Metabolites in cecal contents of healthy C57 mice (negative-ion LC-MS)

Cecal contents were collected from untreated C57 mice with no colitis and surveyed by untargeted reverse-phase liquid chromatography–mass spectrometry in negative ion mode. The cecum holds a dense bacterial community, so its contents mix host secretions, diet residues and microbial products. These mice served as healthy controls in a study of chemically induced colitis.

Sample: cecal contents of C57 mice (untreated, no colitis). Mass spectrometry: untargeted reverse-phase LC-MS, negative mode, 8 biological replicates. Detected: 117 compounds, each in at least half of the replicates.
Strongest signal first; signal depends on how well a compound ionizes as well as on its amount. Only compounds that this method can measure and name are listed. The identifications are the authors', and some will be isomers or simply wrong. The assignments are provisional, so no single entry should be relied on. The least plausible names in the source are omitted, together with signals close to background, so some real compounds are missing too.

| Rank | Molecule |
| --- | --- |
| 1 | Deoxycholic acid |
| 2 | Xanthine |
| 3 | 12alpha-Hydroxy-3-oxo-5beta-cholanoic acid |
| 4 | Glutamic acid |
| 5 | Hypoxanthine |
| 6 | Malic acid |
| 7 | Deoxyinosine |
| 8 | Uracil |
| 9 | LPC 16:0 |
| 10 | Pseudouridine |
| 11 | Taurohyocholic acid |
| 12 | Deoxyuridine |
| 13 | Chenodeoxycholic acid |
| 14 | Succinic acid |
| 15 | gamma-Glu-Ile |
| 16 | 9,10-DiHOME |
| 17 | Enterolactone |
| 18 | Citrulline |
| 19 | Aspartic acid |
| 20 | Tryptophan |
| 21 | Phenylalanine |
| 22 | Tyr-Hyp |
| 23 | Glu-Ile |
| 24 | Azelaic acid |
| 25 | 5-Methyluridine |
| 26 | 4-Pyridoxic acid |
| 27 | Asp-Ile |
| 28 | Sebacic acid |
| 29 | 5-Hydroxyindoleacetic acid |
| 30 | Riboflavin |
| 31 | Gly-Leu |
| 32 | Taurine |
| 33 | gamma-Glu-Leu |
| 34 | Taurodeoxycholic acid |
| 35 | Xanthosine |
| 36 | Suberic acid |
| 37 | Isoleucine |
| 38 | Dodecanedioic acid |
| 39 | 4-Hydroxycinnamic acid |
| 40 | Docosahexaenoic acid |
| 41 | Leu-Asp |
| 42 | Glyceric acid |
| 43 | gamma-Glu-Met |
| 44 | Kynurenic acid |
| 45 | Urobilin |
| 46 | Serine |
| 47 | 2-Hydroxyglutaric acid |
| 48 | 2-Hydroxybutyric acid |
| 49 | Val-Ile |
| 50 | Rhamnose |
| 51 | Arachidonic acid |
| 52 | Orotic acid |
| 53 | Glutaric acid |
| 54 | Histidine |
| 55 | Ferulic acid |
| 56 | LPE 18:2 |
| 57 | N-Acetylaspartic acid |
| 58 | N2-Acetylornithine |
| 59 | N-Acetylglucosamine |
| 60 | Thr-Val |
| 61 | Asn-Leu |
| 62 | Glutamine |
| 63 | Ile-Asp |
| 64 | 3-Hydroxy-3-methylglutaric acid |
| 65 | Thr-Leu |
| 66 | 5-Aminopentanoic acid |
| 67 | Ile-Leu |
| 68 | Ser-Ile |
| 69 | Trp-Pro |
| 70 | Gly-Glu |
| 71 | Asn-Ile |
| 72 | Leu-Thr |
| 73 | 2-Aminoadipic acid |
| 74 | Adenine |
| 75 | Guanosine |
| 76 | Gly-Thr |
| 77 | Ala-Leu |
| 78 | gamma-Glu-Ala |
| 79 | Phe-Ile |
| 80 | Xanthurenic acid |
| 81 | Tetradecanedioic acid |
| 82 | Met-Gly |
| 83 | Carbamoylaspartic acid |
| 84 | Biotin |
| 85 | Gln-Ile |
| 86 | Leu-Asn |
| 87 | Asn-Phe |
| 88 | Lys-Ile |
| 89 | Thr-Phe |
| 90 | Pimelic acid |
| 91 | Leu-Phe |
| 92 | 4-Hydroxyphenyllactic acid |
| 93 | Gly-Tyr |
| 94 | Pi-Methylimidazoleacetic acid |
| 95 | Asp-Phe |
| 96 | Leu-Tyr |
| 97 | Dihydroferulic acid |
| 98 | Citric acid |
| 99 | Sorbitol |
| 100 | Val-Tyr |
| 101 | EPA |
| 102 | Asn-Val |
| 103 | dTMP |
| 104 | Thr-Trp |
| 105 | Ile-Trp |
| 106 | Ala-Ile |
| 107 | Leu-Trp |
| 108 | Val-Phe |
| 109 | Protocatechuic acid |
| 110 | Dihydroorotic acid |
| 111 | Ser-Trp |
| 112 | 3-Hydroxyanthranilic acid |
| 113 | Ala-Phe |
| 114 | Indolelactic acid |
| 115 | Gly-Trp |
| 116 | Dihydrogenistein |
| 117 | Ala-Trp |

Deoxycholic acid, a secondary bile acid made when gut bacteria remove the 7α-hydroxyl from cholic acid, leads the list, followed by xanthine and an oxo-bile acid. Much of the rest is purine and pyrimidine bases and nucleosides (hypoxanthine, uracil, deoxyinosine, pseudouridine) and short peptides from protein digestion. Enterolactone and dihydrogenistein are bacterial products of dietary plant compounds.